== Metabolites in mouse bone marrow-derived macrophages given immune complexes plus LPS versus immune complexes alone (HILIC, negative ion mode) ==

Macrophages grown from the bone marrow of male C57BL/6 mice were exposed to immune complexes of ovalbumin and rabbit anti-ovalbumin antibody, with or without E. coli lipopolysaccharide (LPS). Immune complexes signal through Fc-gamma receptors, while LPS activates Toll-like receptor 4 and is known to shift macrophages toward glycolysis. Polar metabolites were measured by untargeted hydrophilic-interaction LC-MS.

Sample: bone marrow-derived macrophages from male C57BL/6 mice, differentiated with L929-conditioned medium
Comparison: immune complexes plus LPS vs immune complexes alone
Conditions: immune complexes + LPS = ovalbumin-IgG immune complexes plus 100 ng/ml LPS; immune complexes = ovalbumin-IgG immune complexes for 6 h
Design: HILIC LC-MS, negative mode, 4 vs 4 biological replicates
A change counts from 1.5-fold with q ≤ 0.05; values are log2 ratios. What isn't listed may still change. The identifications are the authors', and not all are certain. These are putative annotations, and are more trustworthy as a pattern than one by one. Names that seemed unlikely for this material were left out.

Of 41 compounds compared, 4 were higher and none lower in “immune complexes + LPS” than in “immune complexes”.

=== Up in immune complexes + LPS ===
Fructose 1,6-bisphosphate: +1.5, 4/4 agree; Fructose 6-phosphate: +1.2, 4/4 agree; Glycerophosphoinositol: +0.8, 4/4 agree; Sedoheptulose 7-phosphate: +0.7, 4/4 agree.

Among the metabolites that rise with added LPS are sugar phosphates of upper glycolysis and the pentose phosphate pathway: fructose 6-phosphate, fructose 1,6-bisphosphate and sedoheptulose 7-phosphate. This fits the glycolytic switch that follows Toll-like receptor activation. Glycerophosphoinositol, a product of phosphatidylinositol breakdown, also rises.